Phenolic metabolites in destoned fruits of two Tuscan sweet cherry (Prunus avium) cultivars, Morellona and Crognola, 2017 harvest

Whole destoned sweet cherry fruits (skin and flesh) of two old Tuscan cultivars kept in a regional germplasm bank were picked about 60 days after flowering from the same trees and compared by untargeted reverse-phase LC-MS/MS. Morellona and Crognola are the richest in phenolic compounds of the local varieties studied and are genetically close. The compounds were chosen beforehand because they differed among cultivars, and most are phenylpropanoids such as flavanols, proanthocyanidins, flavanones and hydroxycinnamic acid esters, identified mostly by matching spectra to libraries.

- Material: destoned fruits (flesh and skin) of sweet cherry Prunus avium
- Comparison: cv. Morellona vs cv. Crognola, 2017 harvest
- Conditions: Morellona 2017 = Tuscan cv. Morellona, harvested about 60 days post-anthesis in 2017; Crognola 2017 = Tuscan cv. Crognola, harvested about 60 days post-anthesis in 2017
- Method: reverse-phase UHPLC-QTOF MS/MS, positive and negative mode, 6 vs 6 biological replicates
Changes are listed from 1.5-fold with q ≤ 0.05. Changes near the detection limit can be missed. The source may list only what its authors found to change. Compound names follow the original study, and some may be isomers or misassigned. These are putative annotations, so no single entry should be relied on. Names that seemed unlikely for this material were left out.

Of 15 compounds compared, 1 was higher and 2 lower in “Morellona 2017” than in “Crognola 2017”.

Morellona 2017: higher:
Coumaroylquinic acid: 1.5x.

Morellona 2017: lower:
Dihydroxyflavanone hexoside: 3.4x; Trihydroxyflavanone: 1.7x.

A few compounds separate these two phenolic-rich cultivars. The flavanones, dihydroxyflavanone hexoside and trihydroxyflavanone, are lower in Morellona, while coumaroylquinic acid is somewhat higher. Coumaroylquinic acid may also be a fragment of larger quinic acid esters of hydroxycinnamic acids. The study describes four pooled biological samples per variety, so the six measurements per cultivar likely include repeat analyses of the same pools.